## 4-Hydroxyproline

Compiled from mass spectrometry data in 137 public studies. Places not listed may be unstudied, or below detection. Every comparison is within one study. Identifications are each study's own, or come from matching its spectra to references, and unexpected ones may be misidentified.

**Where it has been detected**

• feces (Homo sapiens); 17 studies
• blood serum (Homo sapiens); 13 studies
• blood plasma (Homo sapiens); 12 studies
• liver (Mus musculus); 11 studies
• feces (Mus musculus); 11 studies
• blood serum (Mus musculus); 9 studies
• blood serum (Gallus gallus); 2 studies
• cecal contents (Mus musculus); 2 studies
• colon contents (Mus musculus); 2 studies
• gastrocnemius muscle (Mus musculus); 2 studies
• feces (Andrias davidianus); 1 study
• hindgut (Apis mellifera); 1 study
• root (Arabidopsis thaliana); 1 study
• shoot (Arabidopsis thaliana); 1 study
• rumen fluid (Bos taurus); 1 study
• rumen epithelium (Bos taurus); 1 study
• jejunal contents (Bos taurus); 1 study
• milk (Bos taurus); 1 study
• skeletal muscle (Capra hircus); 1 study
• rumen fluid (Capra hircus); 1 study
• antler tip mesenchyme (Cervus nippon); 1 study
• blood plasma (Equus caballus); 1 study
• blood serum (Felis catus); 1 study
• root (Fragaria x ananassa); 1 study
• blood plasma (Gallus gallus); 1 study
• cecal contents (Gallus gallus); 1 study
• feces (Gallus gallus); 1 study
• iPSC-derived cardiomyocytes (Homo sapiens); 1 study
• carotid atherosclerotic plaque (Homo sapiens); 1 study
• aortic valve (Homo sapiens); 1 study
• brain organoids (Homo sapiens); 1 study
• U2OS cells (Homo sapiens); 1 study
• dried blood spot (Homo sapiens); 1 study
• colon (Homo sapiens); 1 study
• left atrial appendage (Homo sapiens); 1 study
• breast milk (Homo sapiens); 1 study
• monocytes (Homo sapiens); 1 study
• synovial fluid (Homo sapiens); 1 study
• Hep3B cells (Homo sapiens); 1 study
• SH-SY5Y cells (Homo sapiens); 1 study
• breast (Homo sapiens); 1 study
• Calu-3 cells (Homo sapiens); 1 study
• HSC-3 cells (Homo sapiens); 1 study
• MDA-MB-231 cells (Homo sapiens); 1 study
• nasal mucus (Homo sapiens); 1 study
• Jurkat cells (Homo sapiens); 1 study
• MOLT-16 cells (Homo sapiens); 1 study
• anterior insular cortex (Macaca fascicularis); 1 study
• parietal cortex (Macaca fascicularis); 1 study
• primary visual cortex (Macaca fascicularis); 1 study
• feces (Manis javanica with Manis pentadactyla); 1 study
• RAW264.7 cells (Mus musculus); 1 study
• blood plasma (Mus musculus); 1 study
• lung (Mus musculus with Aspergillus fumigatus); 1 study
• hepatocellular carcinoma (Mus musculus); 1 study
• feces (Mus musculus with Rhizopus microsporus); 1 study
• Kupffer cells (Mus musculus); 1 study
• tumor-associated macrophages (Mus musculus); 1 study
• CD4+ T cells (Mus musculus); 1 study
• colon (Mus musculus); 1 study
• stomach (Mus musculus); 1 study
• macrophages (Mus musculus); 1 study
• blood serum (Oreochromis niloticus); 1 study
• blood plasma (Rattus norvegicus); 1 study
• colon (Rattus norvegicus); 1 study
• blood serum (Rattus norvegicus); 1 study
• cecal contents (Rattus norvegicus); 1 study
• feces (Rattus norvegicus); 1 study
• liver (Silurus meridionalis); 1 study
• intestinal contents (Siniperca chuatsi); 1 study
• cultured cells (Staphylococcus aureus); 1 study
• blood serum (Sus scrofa); 1 study
• feces (Sus scrofa); 1 study
• cultured cells (Thalassiosira pseudonana); 1 study
• salt marsh sediment (microbial community); 1 study

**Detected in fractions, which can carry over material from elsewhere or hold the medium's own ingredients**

• root apoplastic fluid, culture medium (Brassica rapa with Pseudomonas sp.); 1 study
• gastric cancer organoids, culture medium (Homo sapiens); 1 study
• HepG2 cells, culture medium (Homo sapiens); 1 study
• HCE-T cells, culture medium (Homo sapiens); 1 study

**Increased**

• chronic hepatitis B immune active phase vs healthy, in human blood serum: 1.8-fold (n=12)
• 48 h activation vs naive (0 h), in splenic CD8+ T cells from 8-week-old C57BL/6J mice, cultured in vitro: 3.7-fold (n=3)
• human serum vs RPMI medium, in Staphylococcus aureus strain BPH2760 cells: 2.7-fold (n=6)
• human serum vs RPMI medium, in Staphylococcus aureus strain BPH2947 cells: 1.9-fold (n=6)
• human serum vs RPMI medium, in Staphylococcus aureus strain BPH2986 cells: 1.6-fold (n=6)
• 60 PSU vs 35 PSU salinity (24 h), in cells of Thalassiosira pseudonana CCMP 1335 cultures: 3.2-fold (n=5)
• hypoxic-ischemic brain damage vs sham surgery, both given saline, in colonic and rectal feces of neonatal Wistar rats: 1.8-fold (n=6)
• inflammatory bowel disease vs healthy controls, in human feces: 9.1-fold (n=43)
• intermittent fasting vs control, in liver tissue of mice with MAFLD-associated hepatocellular carcinoma: 2.1-fold (n=5)
• 6 days of water withholding vs well watered, wild type, in roots of 4-week-old soil-grown Arabidopsis thaliana plants: 2.2-fold (n=5)
• 6 days of water withholding vs well watered, BRL3 overexpressor, in roots of 4-week-old soil-grown Arabidopsis thaliana plants: 3.3-fold (n=4)
• 6 days of water withholding vs well watered, wild type, in shoots of 4-week-old soil-grown Arabidopsis thaliana plants: 2.3-fold (n=5)
• 6 days of water withholding vs well watered, BRL3 overexpressor, in shoots of 4-week-old soil-grown Arabidopsis thaliana plants: 1.7-fold (n=5)

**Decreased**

• acute phase vs recovery phase of severe COVID-19, in human blood serum: 2.4-fold (n=33)
• 30% cellulose fiber diet vs regular diet, in liver of young male C57BL/6J mice: 1.5-fold (n=5)
• LPS (1 µg/ml, 24 h) vs vehicle, in mouse RAW 264.7 macrophage cells: 1.5-fold (n=7)